# Phosphoglycolic acid

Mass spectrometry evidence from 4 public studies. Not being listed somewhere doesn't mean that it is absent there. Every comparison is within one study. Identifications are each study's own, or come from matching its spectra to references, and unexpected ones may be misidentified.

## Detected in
leaf (Avena sativa) — 1 study
L4/young adult (Caenorhabditis elegans) — 1 study
cultured cells (Chromochloris zofingiensis) — 1 study
cultured cells (Escherichia coli) — 1 study